# Metabolites in dry seeds of soybean cultivar Suinong14

Mature dry seeds of the soybean cultivar Suinong14, harvested 115 days after planting, were extracted and analysed by untargeted reverse-phase LC-MS in positive ion mode. Suinong14 is the recurrent parent of a chromosome segment substitution population made with a wild soybean donor to study seed protein and oil content.

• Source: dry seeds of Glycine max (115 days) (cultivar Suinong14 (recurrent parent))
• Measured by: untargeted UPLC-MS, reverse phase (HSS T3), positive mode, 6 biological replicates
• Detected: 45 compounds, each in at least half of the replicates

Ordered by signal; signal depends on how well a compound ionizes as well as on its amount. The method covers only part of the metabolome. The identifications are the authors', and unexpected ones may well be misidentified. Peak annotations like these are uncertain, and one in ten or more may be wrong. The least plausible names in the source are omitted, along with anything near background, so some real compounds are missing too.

• 6''-O-Malonylglycitin
• LPC 18:2
• Dehydrosoyasaponin I
• Glycitin
• LPC 18:3
• 1-(Malonylamino)cyclopropanecarboxylic acid
• Soyasaponin I
• LPE 18:2
• Pantothenic acid
• Daidzein
• Glycerophosphocholine
• LPC 18:1
• Glutamic acid
• LPE 16:0
• Valine
• N2-Acetylornithine
• Soyasaponin III
• Soyasaponin Bg
• Pro-Ile
• Naringenin
• Spermidine
• LPE 18:3
• Xanthosine
• NAD+
• Astragalin
• Leu-Pro
• Leu-Ser
• Alanine
• 5'-Methylthioadenosine
• 9-HODE
• Aspartic acid
• S-Adenosylhomocysteine
• 2-Aminoadipic acid
• N-Acetylglutamic acid
• Glu-His
• Glu-Met
• Nicotinamide
• Pyridoxal
• Threonine
• Lys-Phe
• Ala-Ala
• Cadaverine
• Vanillic acid
• Ala-Tyr
• Aconitic acid

6''-O-Malonylglycitin gives the strongest signal, with glycitin and daidzein also present, consistent with isoflavone accumulation in the mature soybean seed. Lysophosphatidylcholines (LPC 18:2, LPC 18:3) and soyasaponins including dehydrosoyasaponin I are also prominent, whereas free amino acids such as valine and alanine rank low in the desiccated seed.